# PC O-18:0_22:6

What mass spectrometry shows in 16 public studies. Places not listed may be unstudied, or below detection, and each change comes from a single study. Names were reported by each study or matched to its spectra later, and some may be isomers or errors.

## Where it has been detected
blood plasma (Homo sapiens) | 3 studies
blood serum (Mus musculus) | 2 studies
blood serum (Homo sapiens) | 1 study
CEM-T4 cells (Homo sapiens) | 1 study
ED cells (Homo sapiens) | 1 study
MT-4 cells (Homo sapiens) | 1 study
colorectal tumor (Homo sapiens) | 1 study
NCI-H460 cells (Homo sapiens) | 1 study
OVCAR-8 cells (Homo sapiens) | 1 study
cerebral cortex (Homo sapiens) | 1 study
SW1990 cells (Homo sapiens) | 1 study
skin wound (Mus musculus) | 1 study
blood plasma (Mus musculus) | 1 study
liver (Mus musculus) | 1 study
kidney (Mus musculus) | 1 study

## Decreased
ischemia-reperfusion injury (45 days) vs uninjured, young mice — kidneys of male C57BL/6J mice — 1.6x (n=3)
ischemia-reperfusion injury (45 days) vs uninjured, aged mice — kidneys of male C57BL/6J mice — 1.8x (n=3)